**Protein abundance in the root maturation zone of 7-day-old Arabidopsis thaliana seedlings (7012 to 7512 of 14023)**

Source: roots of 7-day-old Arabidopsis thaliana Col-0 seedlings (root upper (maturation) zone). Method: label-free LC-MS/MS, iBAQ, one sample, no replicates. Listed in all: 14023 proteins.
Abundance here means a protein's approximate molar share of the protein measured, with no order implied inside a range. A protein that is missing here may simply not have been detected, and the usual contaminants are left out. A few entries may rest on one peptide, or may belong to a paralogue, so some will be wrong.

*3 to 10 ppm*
5MMP, Metalloendoproteinase 5-MMP
AAC3, ADP,ATP carrier protein 3, mitochondrial
ABCI17, ABC transporter I family member 17
ABF4, ABSCISIC ACID-INSENSITIVE 5-like protein 7
ADF8, Actin-depolymerizing factor 8
AHL21, AT-hook motif nuclear-localized protein 21
AHL5, AT-hook motif nuclear-localized protein 5
AHP1, Histidine-containing phosphotransfer protein 1
AL2, PHD finger protein ALFIN-LIKE 2
ALA6, Phospholipid-transporting ATPase 6
ALPHA-ADR, AP-2 complex subunit alpha-1
ALT2, Acyl-acyl carrier protein thioesterase ATL2, chloroplastic
ANTR5, Probable anion transporter 5
APD2, E3 ubiquitin-protein ligase APD2
ARC6, Protein ACCUMULATION AND REPLICATION OF CHLOROPLASTS 6, chloroplastic
ARI8, Probable E3 ubiquitin-protein ligase ARI8
ARP5, Actin-related protein 5
ASK8, Shaggy-related protein kinase theta
ASPG2, Protein ASPARTIC PROTEASE IN GUARD CELL 2
At1g01440, (thale cress) hypothetical protein
At1g02890, AAA+ ATPase domain-containing protein
At1g04140, Transducin family protein / WD-40 repeat family protein
At1g04420, Aldo/keto reducatase family protein
At1g05650, F3F20.10 protein
At1g05730, FAM136A-like protein (DUF842)
At1g05960, ARM repeat superfamily protein
At1g07840, AT1G07840 protein
At1g10140, At1g10140
At1g10865, Cytochrome C oxidase assembly factor
At1g11280, G-type lectin S-receptor-like serine/threonine-protein kinase At1g11280
At1g11330, G-type lectin S-receptor-like serine/threonine-protein kinase At1g11330
At1g12930, Exportin-1/Importin-beta-like domain-containing protein
At1g13000, Transmembrane protein, putative (DUF707)
At1g13570, F-box/FBD/LRR-repeat protein At1g13570
At1g14910, Putative clathrin assembly protein At1g14910
At1g16180, Serinc-domain containing serine and sphingolipid biosynthesis protein
AT1G18460
At1g18850, Uncharacterized protein
At1g19990, Nucleolin
At1g24300, GYF domain-containing protein
At1g25420, Uncharacterized protein At1g25420
At1g29025, Calcium-binding EF-hand family protein
AT1G29820
At1g30550, Trimethylguanosine synthase
At1g31020, Thioredoxin O2, mitochondrial
At1g32120, Serine/threonine-protein phosphatase 7 long form-like protein
At1g33030, O-methyltransferase family protein
At1g34270, Exostosin family protein
At1g35780, N-lysine methyltransferase
At1g36280, Adenylosuccinate lyase
AT1G42470
AT1G45231
At1g47340, F-box protein At1g47340
At1g48750, (thale cress) hypothetical protein
At1g51860, Probable LRR receptor-like serine/threonine-protein kinase At1g51860
At1g53050, F8L10.9 protein
At1g53400, AT1G53400 protein
At1g55880, cysteine synthase
At1g56290, CwfJ-like family protein
At1g60990, Putative transferase At1g60990, chloroplastic
At1g60995, Membralin-like protein At1g60995
AT1G61990
At1g65000, At1g65000
At1g66520, Methionyl-tRNA formyltransferase, mitochondrial
At1g69526, S-adenosyl-L-methionine-dependent methyltransferases superfamily protein
AT1G70480
At1g71170, Probable 3-hydroxyisobutyrate dehydrogenase-like 2, mitochondrial
At1g71180, Probable 3-hydroxyisobutyrate dehydrogenase-like 3, mitochondrial
At1g73940, (thale cress) hypothetical protein
At1g74300, Alpha/beta-Hydrolases superfamily protein
At1g74640, Alpha/beta-Hydrolases superfamily protein
At1g75210, Cytosolic IMP-GMP specific 5-nucleotidase, putative
At1g75620, Aldehyde oxidase GLOX
At1g76060, Uncharacterized protein At1g76060
At1g77260, Probable methyltransferase PMT10
At1g78120, TPR12
AT2G01710
At2g03667, Asparagine synthase family protein
At2g03810, Uncharacterized protein At2g03810
At2g05250, Uncharacterized protein At2g05250
At2g05790, glucan endo-1,3-beta-D-glucosidase
At2g11000, Uncharacterized protein At2g11000
At2g12550, Uncharacterized protein At2g12550
At2g18520, Pentatricopeptide repeat-containing protein At2g18520, mitochondrial
At2g18630, UPF0496 protein At2g18630
At2g20410, Expressed protein
At2g22270, Hematological/neurological-like protein
At2g24330, Uncharacterized protein At2g24330
At2g25100, Ribonuclease H2 subunit A
At2g25270, Uncharacterized protein At2g25270
At2g25320, TRAF-like family protein
At2g25560, At2g25560/F13B15.22
At2g25760, non-specific serine/threonine protein kinase
At2g26680, Expressed protein
At2g27360, GDSL esterase/lipase At2g27360
At2g27590, Expressed protein
At2g29590, Acyl-coenzyme A thioesterase 13
At2g31800, Protein kinase domain-containing protein
At2g32150, Haloacid dehalogenase-like hydrolase (HAD) superfamily protein
At2g32450, Uncharacterized TPR repeat-containing protein At2g32450
At2g34050, ATP synthase mitochondrial F1 complex assembly factor 1
At2g37160, Uncharacterized protein At2g37160
At2g39410, Serine aminopeptidase S33 domain-containing protein
At2g41040, Uncharacterized methyltransferase At2g41040, chloroplastic
At2g42320, Uncharacterized protein At2g42320
AT2G42450
At2g43880, Pectin lyase-like superfamily protein
At2g46100, (thale cress) hypothetical protein
At2g46260, BTB/POZ domain-containing protein At2g46260
At2g47020, Peptide chain release factor 1, mitochondrial
At2g47680, DExH-box ATP-dependent RNA helicase DExH8
At2g48080, (thale cress) hypothetical protein
At3g01260, Galactose mutarotase-like superfamily protein
At3g02300, (thale cress) hypothetical protein
At3g03500, (thale cress) hypothetical protein
At3g03776, Hydroxyproline-rich glycoprotein family protein
At3g05070, At3g05070
At3g05155, Sugar transporter ERD6-like 9
At3g05165, Sugar transporter ERD6-like 11
At3g05480, RAD9
At3g08960, ARM repeat superfamily protein
AT3G09690
At3g09850, G-patch domain-containing protein
At3g10020, Plant/protein
At3g10030, UMP kinase
At3g11960, Cleavage and polyadenylation specificity factor (CPSF) A subunit protein
At3g13440, Methyltransferase small domain-containing protein
At3g15160, AP-5 complex subunit zeta-1
At3g15590, Pentatricopeptide repeat-containing protein At3g15590, mitochondrial
At3g15800, glucan endo-1,3-beta-D-glucosidase
At3g17380, TRAF-like family protein
At3g17430, Probable sugar phosphate/phosphate translocator At3g17430
AT3G17750
At3g20240, Probable mitochondrial adenine nucleotide transporter BTL1
At3g20940, (thale cress) hypothetical protein
At3g23190, (thale cress) hypothetical protein
At3g24080, KRR1 family protein
At3g26700, non-specific serine/threonine protein kinase
At3g26730, RING/U-box superfamily protein
At3g27700, Zinc finger CCCH domain-containing protein 41
At3g29010, BPL/LPL catalytic domain-containing protein
At3g32930, 6,7-dimethyl-8-ribityllumazine synthase
At3g46920, Kinase superfamily with octicosapeptide/Phox/Bem1p domain-containing protein
AT3G48050
At3g48180, (thale cress) hypothetical protein
At3g49330, Pectinesterase inhibitor domain-containing protein
AT3G49490
At3g51640, Stress response NST1-like protein
At3g52120, SURP and G-patch domain-containing protein 1-like protein
AT3G53320
At3g53560, Uncharacterized protein
At3g53950, Aldehyde oxidase GLOX
At3g55160, (thale cress) hypothetical protein
At3g56210, ARM repeat superfamily protein
At3g58530, F-box protein At3g58530
At3g62450, (thale cress) hypothetical protein
AT3G62650
At3g62920, (thale cress) hypothetical protein
At4g00755, F-box protein At4g00755
At4g01860, At4g01860
At4g07950, DNA-directed RNA polymerase subunit
At4g08240, At4g08240
At4g09630, Transmembrane protein (DUF616)
At4g10110, At4g10100
At4g10330, (thale cress) hypothetical protein
At4g10955, GDSL esterase/lipase At4g10955
At4g12580, At4g12580
At4g13550, Uncharacterized protein At4g13550
At4g14100, Uncharacterized protein At4g14100
At4g15380, Uncharacterized protein
At4g15790, Uncharacterized protein
At4g16710, (thale cress) hypothetical protein
At4g17070, PPIase cyclophilin-type domain-containing protein
At4g17270, Putative MO25-like protein At4g17270
At4g17540, Uncharacterized protein
At4g17790, Uncharacterized protein At4g17790
At4g17940, Uncharacterized protein AT4g17940
At4g18460, D-aminoacyl-tRNA deacylase
At4g20300, Serine/Threonine-kinase, putative (DUF1639)
At4g20930, Probable 3-hydroxyisobutyrate dehydrogenase, mitochondrial
At4g21770, RNA pseudouridine synthase 6, chloroplastic
At4g22080, Probable pectate lyase 16
At4g25770, (thale cress) hypothetical protein
At4g26450, Uncharacterized protein At4g26450
At4g26790, GDSL esterase/lipase At4g26790
At4g27680, 26S proteasome regulatory particle chain RPT6-like protein
At4g27850, Glycine-rich protein family
At4g30100, P-loop containing nucleoside triphosphate hydrolases superfamily protein
At4g30500, Uncharacterized protein AT4g30500
At4g31115, DUF1997 family protein, putative (DUF1997)
At4g31170, non-specific serine/threonine protein kinase
At4g33120, Uncharacterized protein
At4g38670, Thaumatin-like protein
At4g39420, Spatacsin carboxy-terminus protein
At5g01230, Putative tRNA (cytidine(32)/guanosine(34)-2'-O)-methyltransferase
At5g07475, At5g07475
AT5G07980
At5g08500, Transmembrane CLPTM1 family protein
At5g09300, 2-oxoisovalerate dehydrogenase subunit alpha 2, mitochondrial
At5g09450, Pentatricopeptide repeat-containing protein At5g09450, mitochondrial
At5g09995, Transmembrane protein
At5g10630, Uncharacterized protein At5g10630
AT5G10700
At5g11330, FAD-binding domain-containing protein
At5g11910, Alpha/beta-Hydrolases superfamily protein
At5g12320, (thale cress) hypothetical protein
At5g13390, NEF1
At5g14650, Pectin lyase-like superfamily protein
At5g16810, Protein kinase domain-containing protein
At5g16900, Probable LRR receptor-like serine/threonine-protein kinase At5g16900
At5g16950, Uncharacterized protein
At5g17570, TatD related DNase
At5g17610, Uncharacterized protein At5g17610
At5g17840, (thale cress) hypothetical protein
At5g22840, non-specific serine/threonine protein kinase
At5g24100, Inactive leucine-rich repeat receptor-like serine/threonine-protein kinase At5g24100
At5g25930, AT5G25930 protein
At5g35560, UDENN domain-containing protein
At5g37540, Peptidase A1 domain-containing protein
At5g37710, Alpha/beta-Hydrolases superfamily protein
At5g38200, Uncharacterized protein
At5g40670, Cystinosin homolog
At5g42320, Zn-dependent exopeptidases superfamily protein
AT5G43310
At5g44730, (thale cress) hypothetical protein
At5g44860, (thale cress) hypothetical protein
At5g47840, Adenylate kinase 2, chloroplastic
At5g48657, Defense protein-like protein
At5g49470, non-specific serine/threonine protein kinase
At5g49945, Uncharacterized protein At5g49945
AT5G50340
AT5G50650
AT5G51260
At5g52420, DUF7733 domain-containing protein
AT5G54100
AT5G56020
At5g57840, Uncharacterized protein
AT5G57970
At5g58020, (thale cress) hypothetical protein
At5g59080, Uncharacterized protein
At5g60170, RNA binding (RRM/RBD/RNP motifs) family protein
At5g60840, Uncharacterized protein
At5g62550, Microtubule-associated futsch-like protein
At5g63280, (thale cress) hypothetical protein
At5g63670, Transcription elongation factor SPT4 homolog 2
At5g64970, Probable mitochondrial adenine nucleotide transporter BTL3
At5g65170, VQ domain-containing protein
At5g65205, AT5g10050/T31P16_40
At5g65290, LMBR1-like membrane protein
ATARLB1
ATG18C, Autophagy-related protein 18c
ATG8F, Autophagy-related protein 8f
ATHB-16, Homeobox-leucine zipper protein ATHB-16
ATJ1, Chaperone protein dnaJ 1, mitochondrial
ATL48, RING-H2 finger protein ATL48
AUG6, AUGMIN subunit 6
B'BETA, Serine/threonine protein phosphatase 2A 57 kDa regulatory subunit B' beta isoform
BAM8, Beta-amylase 8
BBX19, B-box zinc finger protein 19
BGLU10, Beta-glucosidase 10
BHLH13, Transcription factor bHLH13
BHLH140, Transcription factor bHLH140
BHLH80, Transcription factor bHLH80
BIO3-BIO1, Bifunctional dethiobiotin synthetase/7,8-diamino-pelargonic acid aminotransferase, mitochondrial
BPM2, BTB/POZ and MATH domain-containing protein 2
BRIZ1, BRAP2 RING ZnF UBP domain-containing protein 1
BSK6, Serine/threonine-protein kinase BSK6
CALS3, Callose synthase 3
CAT8, Cationic amino acid transporter 8, vacuolar
CBSDUFCH1, Putative DUF21 domain-containing protein At3g13070, chloroplastic
CCME, Cytochrome c-type biogenesis protein CcmE homolog, mitochondrial
CDKD-2, Cyclin-dependent kinase D-2
CGF1, Chloroplast protein FOR GROWTH AND FERTILITY 1
CHER1, Choline transporter protein 1
CKL7, Casein kinase 1-like protein 7
CLAMT, Carlactonoate CLA methyltransferase
CM1, Chorismate mutase 1, chloroplastic
CML21, Probable calcium-binding protein CML21
CML26, Probable calcium-binding protein CML26
CNGC18, Cyclic nucleotide-gated ion channel 18
CNGC6, Probable cyclic nucleotide-gated ion channel 6
CNTE1, Acyl-CoA hydrolase 1
CPFTSY, Cell division protein FtsY homolog, chloroplastic
CPK28, Calcium-dependent protein kinase 28
CPK31, Calcium-dependent protein kinase 31
CPK4, Calcium-dependent protein kinase 4
CPK7, Calcium-dependent protein kinase 7
CPK8, Calcium-dependent protein kinase 8
CPP1, Protein CHAPERONE-LIKE PROTEIN OF POR1, chloroplastic
CRK3, Cysteine-rich receptor-like protein kinase 3
CSU2, Protein COP1 SUPPRESSOR 2
CXE11, Probable carboxylesterase 11
CXE16, Probable carboxylesterase 16
CYP705A33
CYP81F1, Cytochrome P450 81F1
CYP82C2, Xanthotoxin 5-hydroxylase CYP82C2
CYP84A1, Cytochrome P450 84A1
DCL4, Dicer-like protein 4
DPBF3, ABSCISIC ACID-INSENSITIVE 5-like protein 2
DRM1, Dormancy-associated protein 1
DTX54, Protein DETOXIFICATION 54
DUF7, DUF724 domain-containing protein 7
DUR3, Urea-proton symporter DUR3
DXS, 1-deoxy-D-xylulose-5-phosphate synthase, chloroplastic
EFR, LRR receptor-like serine/threonine-protein kinase EFR
emb1974
EMB2761, Threonine--tRNA ligase, chloroplastic/mitochondrial 2
EME1A, Crossover junction endonuclease EME1A
ENDO3, Endonuclease 3
ENP1, Bystin
EX1, Protein EXECUTER 1, chloroplastic
EXO84C, Exocyst complex component EXO84C
FAS2, Chromatin assembly factor 1 subunit FAS2
FBP1, Folate-binding protein 1
FDM1, Factor of DNA methylation 1
FK, Delta(14)-sterol reductase
FKBP43, Peptidyl-prolyl cis-trans isomerase FKBP43
FLA17, Fasciclin-like arabinogalactan protein 17
FLN2, Fructokinase-like 2, chloroplastic
FLOT2, Flotillin-like protein 2
FOX5, Berberine bridge enzyme-like 7
FUT1, Galactoside 2-alpha-L-fucosyltransferase
FUT6, Fucosyltransferase 6
GAI, DELLA protein GAI
GGPPS1, Heterodimeric geranylgeranyl pyrophosphate synthase large subunit 1, chloroplastic
GGPPS9, Geranylgeranyl pyrophosphate synthase 9, chloroplastic
GHR1, LRR receptor-like serine/threonine-protein kinase GHR1
GLN1-4, Glutamine synthetase cytosolic isozyme 1-4
GOS11, Golgi SNAP receptor complex member 1-1
GPAT5, Glycerol-3-phosphate acyltransferase 5
GPAT6, Glycerol-3-phosphate 2-O-acyltransferase 6
GPAT8, Probable glycerol-3-phosphate acyltransferase 8
GRXC3, Glutaredoxin-C3
GSTF4, Glutathione S-transferase F4
GT6, Glycosyltransferase 6
GYRBC, DNA gyrase subunit B, chloroplastic
HAB1, Protein phosphatase 2C 16
HASPIN, Serine/threonine-protein kinase haspin homolog
HDA9, Histone deacetylase 9
HEXO2, Beta-hexosaminidase 2
HIRA, Protein HIRA
HPR3, Glyoxylate/hydroxypyruvate reductase HPR3
HRD1A, ERAD-associated E3 ubiquitin-protein ligase HRD1A
HRD1B, ERAD-associated E3 ubiquitin-protein ligase HRD1B
HSFB2B, Heat stress transcription factor B-2b
HVT1, DExH-box ATP-dependent RNA helicase DExH6
IAN9, Immune-associated nucleotide-binding protein 9
INVA, Alkaline/neutral invertase A, mitochondrial
IPI:B2
JMJ21, Lysine-specific demethylase JMJ21
KIN2, Stress-induced protein KIN2
KIN5C, Kinesin-like protein KIN-5C
KINUB, Kinesin-like protein KIN-UB
KLCR3, Protein KINESIN LIGHT CHAIN-RELATED 3
KNAT4, Homeobox protein knotted-1-like 4
KPHMT2, 3-methyl-2-oxobutanoate hydroxymethyltransferase 2, mitochondrial
KTN80.2, Katanin p80 WD40 repeat-containing subunit B1 homolog KTN80.2
LACS1, Long chain acyl-CoA synthetase 1
LCBK1, Sphingoid long-chain bases kinase 1
LCKB2, Sphingoid long-chain bases kinase 2, mitochondrial
LECRK13, L-type lectin-domain containing receptor kinase I.3
LOX5, Linoleate 9S-lipoxygenase 5
MAN7, Mannan endo-1,4-beta-mannosidase 7
MCTP5, Multiple C2 domain and transmembrane region protein 5
MED23, Mediator of RNA polymerase II transcription subunit 23
MED32, Mediator of RNA polymerase II transcription subunit 32
MEFG1, Elongation factor G-1, mitochondrial
MENB, 1,4-dihydroxy-2-naphthoyl-CoA synthase, peroxisomal
MES6, Putative methylesterase 6
MFDR, NADPH:adrenodoxin oxidoreductase, mitochondrial
MLN51, Protein MLN51 homolog
MLP165, MLP-like protein 165
MPK2, Mitogen-activated protein kinase 2
MPK7, Mitogen-activated protein kinase 7
MPK9, Mitogen-activated protein kinase 9
MSL6, Mechanosensitive ion channel protein 6
MUB4, Membrane-anchored ubiquitin-fold protein 4
MURE, UDP-N-acetylmuramoyl-L-alanyl-D-glutamate--2,6-diaminopimelate ligase MurE homolog, chloroplastic
NAT2, Nucleobase-ascorbate transporter 2
NDL2, Protein NDL2
NFD2, Protein NUCLEAR FUSION DEFECTIVE 2
NFYB1, Nuclear transcription factor Y subunit B-1
NRAMP2, Metal transporter Nramp2
NRPB4, DNA-directed RNA polymerase II subunit 4
NRPC1, DNA-directed RNA polymerase III subunit 1
NRPD2, DNA-directed RNA polymerases IV and V subunit 2
NUDT9, Nudix hydrolase 9
OTU4, OVARIAN TUMOR DOMAIN-containing deubiquitinating enzyme 4
PAB3, Polyadenylate-binding protein 3
PAO3, Polyamine oxidase 3
PARP1, Poly [ADP-ribose] polymerase 1
PAT07, Probable protein S-acyltransferase 7
PAT08, Protein S-acyltransferase 8
PAT1H1, Protein PAT1 homolog 1
PAT1H2, Protein PAT1 homolog 2
PBL3, Probable serine/threonine-protein kinase PBL3
PBS1, Serine/threonine-protein kinase PBS1
PDPK2, 3-phosphoinositide-dependent protein kinase 2
PDV2, Plastid division protein PDV2
PERK8, Proline-rich receptor-like protein kinase PERK8
PGR, Protein PGR
PHO1-H5, Phosphate transporter PHO1 homolog 5
PHOT1, Phototropin-1
PHR1, Protein PHOSPHATE STARVATION RESPONSE 1
PIRL2, Plant intracellular Ras-group-related LRR protein 2
PLC4, Phosphoinositide phospholipase C 4
PME31, Pectinesterase 31
PME32, Probable pectinesterase/pectinesterase inhibitor 32
PME47, Probable pectinesterase/pectinesterase inhibitor 47
PMIR1, Protein PLASTID MOVEMENT IMPAIRED 1-RELATED 1
PPD6, PsbP domain-containing protein 6, chloroplastic
PPD7, PsbP domain-containing protein 7, chloroplastic
PREP2, Presequence protease 2, chloroplastic/mitochondrial
PRFB2, Peptide chain release factor PrfB2, chloroplastic
PSI1, Protein PSK SIMULATOR 1
PTAC14, Protein PLASTID TRANSCRIPTIONALLY ACTIVE 14
PUB39, U-box domain-containing protein 39
PXN, Peroxisomal nicotinamide adenine dinucleotide carrier
PYL5, Abscisic acid receptor PYL5
RABA5D, Ras-related protein RABA5d
RABE1E, Ras-related protein RABE1e
RDM1, Protein RDM1
RER1A, Protein RER1A
ROPGAP7, Rho GTPase-activating protein 7
rpl20, Large ribosomal subunit protein bL20c
RPL35AD, Large ribosomal subunit protein eL33x
RPS17C, Small ribosomal subunit protein eS17x
RPT6B, 26S proteasome regulatory subunit 8 homolog B
RST1, Protein RST1
RUG3, RCC1 domain-containing protein RUG3, mitochondrial
SAC4, Phosphoinositide phosphatase SAC4
SAL4, Probable 3'(2'),5'-bisphosphate nucleotidase 4
SCAR2, Protein SCAR2
SCPL31, Serine carboxypeptidase-like 31
SDH1-2, Succinate dehydrogenase [ubiquinone] flavoprotein subunit 2, mitochondrial
SEN2, tRNA-splicing endonuclease subunit Sen2-2
SERK1, Somatic embryogenesis receptor kinase 1
SIK1, Serine/threonine-protein kinase 1
SIS8, Probable serine/threonine-protein kinase SIS8
SK2, Shikimate kinase 2, chloroplastic
SLD1, Delta(8)-fatty-acid desaturase 1
SNL3, Paired amphipathic helix protein Sin3-like 3
SOBIR1, Leucine-rich repeat receptor-like serine/threonine/tyrosine-protein kinase SOBIR1
SPP3A, Probable sucrose-phosphatase 3a
SQE3, Squalene epoxidase 3
STR11, Rhodanese-like domain-containing protein 11, chloroplastic
SUF4, Protein SUPPRESSOR OF FRI 4
SUVR5, Histone-lysine N-methyltransferase SUVR5
SWEET17, Bidirectional sugar transporter SWEET17
SWI3C, SWI/SNF complex subunit SWI3C
SWI3D, SWI/SNF complex subunit SWI3D
SYP31, Syntaxin-31
SYP42, Syntaxin-42
TADA, tRNA(adenine(34)) deaminase, chloroplastic
TAF12, Transcription initiation factor TFIID subunit 12
TAF12B, Transcription initiation factor TFIID subunit 12b
TATA, Sec-independent protein translocase protein TATA, chloroplastic
TBL24, Protein trichome birefringence-like 24
TGA9, Transcription factor TGA9
TGD3, Protein TRIGALACTOSYLDIACYLGLYCEROL 3, chloroplastic
TGD4, Protein TRIGALACTOSYLDIACYLGLYCEROL 4, chloroplastic
TIC56, Protein TIC 56, chloroplastic
TIFY3B, Protein TIFY 3B
TIM23-1, Mitochondrial import inner membrane translocase subunit TIM23-1
TK1B, Thymidine kinase b
TOC90, Translocase of chloroplast 90, chloroplastic
TOM1, Tobamovirus multiplication protein 1
TOPP4, Serine/threonine-protein phosphatase PP1 isozyme 4
TOPP6, Serine/threonine-protein phosphatase PP1 isozyme 6
TPR9
TRX1, Thioredoxin H1
TRZ1, tRNase Z TRZ1
TSO2, Ribonucleoside-diphosphate reductase small chain C
TTL4, TPR repeat-containing thioredoxin TTL4
UBC34, Ubiquitin-conjugating enzyme E2 34
UBP19, Ubiquitin carboxyl-terminal hydrolase 19
UBP9, Ubiquitin carboxyl-terminal hydrolase 9
UGE2, UDP-glucose 4-epimerase 2
UGE3, Bifunctional UDP-glucose 4-epimerase and UDP-xylose 4-epimerase 3
UGT73D1, UDP-glycosyltransferase 73D1
UGT76D1, UDP-glycosyltransferase 76D1
UGT76E5, UDP-glycosyltransferase 76E5
UGT79B11, UDP-glycosyltransferase 79B11
UGT88A1, UDP-glycosyltransferase 88A1
UMK1, Probable UMP-CMP kinase 1
UPL1, E3 ubiquitin-protein ligase UPL1
UPL6, E3 ubiquitin-protein ligase UPL6
URGT2, UDP-rhamnose/UDP-galactose transporter 2
VHA-B3, V-type proton ATPase subunit B3
VLN1, Villin-1
VOZ2, Transcription factor VOZ2
VPS20.2, Vacuolar protein sorting-associated protein 20 homolog 2
VPS35A, Vacuolar protein sorting-associated protein 35A
WAKL17, Wall-associated receptor kinase-like 17
WAP, WPP domain-associated protein
WDL6, Protein WVD2-like 6
WIT2, WPP domain-interacting tail-anchored protein 2
XBAT35, Putative E3 ubiquitin-protein ligase XBAT35
XPO1B, Protein EXPORTIN 1B
ycf2-A, Protein Ycf2
ZFN2, Zinc finger CCCH domain-containing protein 26